5alpha-Androstane-3beta,17beta-diol monosulfate

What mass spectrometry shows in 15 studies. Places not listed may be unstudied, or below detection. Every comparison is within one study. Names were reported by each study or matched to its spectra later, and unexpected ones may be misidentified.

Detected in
blood plasma (Homo sapiens); 11 studies
blood serum (Homo sapiens); 3 studies
feces (Homo sapiens); 1 study